== 2'-O-Methyladenosine ==

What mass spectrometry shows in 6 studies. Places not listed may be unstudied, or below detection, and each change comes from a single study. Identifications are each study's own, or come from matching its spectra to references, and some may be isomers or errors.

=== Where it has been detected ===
taproot (Beta vulgaris) — 1 study
feces (Mus musculus) — 1 study
peritoneal macrophages (Mus musculus) — 1 study
grain (Oryza sativa) — 1 study
cultured cells (Saccharomyces cerevisiae) — 1 study

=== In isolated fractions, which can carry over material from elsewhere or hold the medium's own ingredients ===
root exudate, root exudates (Arabidopsis thaliana) — 1 study

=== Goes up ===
black rice varieties vs brown rice varieties — mature unmilled grains of Asian rice (Oryza sativa) varieties — 2.1-fold (n=4)
black rice varieties vs red rice varieties — mature unmilled grains of Asian rice (Oryza sativa) varieties — 2-fold (n=24)
GABA during elicitation vs no GABA, both M1-polarized for 12 h — thioglycolate-elicited peritoneal macrophages of mice, adherence-purified in culture — 2.7-fold (n=6)
M1 polarization with LPS ± IFN-γ (12 h) vs unpolarized, both after GABA — thioglycolate-elicited peritoneal macrophages of mice, adherence-purified in culture — 3.6-fold (n=6)